Metabolites in fruits of Peucedanum praeruptorum (negative-mode LC-MS)

Peucedanum praeruptorum (Apiaceae) is a medicinal herb whose roots are rich in coumarins. Fruits collected at the fruiting stage were extracted in 70% methanol and analysed by untargeted reverse-phase UPLC-MS/MS in negative ion mode.

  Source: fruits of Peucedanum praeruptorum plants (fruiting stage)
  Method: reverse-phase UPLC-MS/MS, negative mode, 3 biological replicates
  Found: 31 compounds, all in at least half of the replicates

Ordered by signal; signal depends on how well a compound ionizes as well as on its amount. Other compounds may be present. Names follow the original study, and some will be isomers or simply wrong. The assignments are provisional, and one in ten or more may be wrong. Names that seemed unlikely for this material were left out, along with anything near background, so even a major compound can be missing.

  Malic acid
  Citric acid
  Mannitol
  Tyrosine
  Tryptophan
  Gluconic acid
  cis-Aconitic acid
  Pantothenic acid
  Ribose
  Cryptochlorogenic acid
  Guanosine
  Succinic acid
  2-Isopropylmalic acid
  Uridine
  Nodakenin
  3-Hydroxy-3-methylglutaric acid
  Aspartic acid
  4-Hydroxybenzoic acid
  Scopoletin
  UDP-galactose
  4-Hydroxybenzaldehyde
  Malonic acid
  2-Oxobutanoic acid
  2-Oxoglutaric acid
  Azelaic acid
  Phenylpyruvic acid
  Protocatechuic acid
  Caffeic acid
  Abscisic acid
  Quercetin 3-O-glucuronide
  16-Hydroxyhexadecanoic acid

The list is dominated by organic acids, led by malic and citric acid, together with mannitol. The caffeoylquinic acid cryptochlorogenic acid is present at a modest level.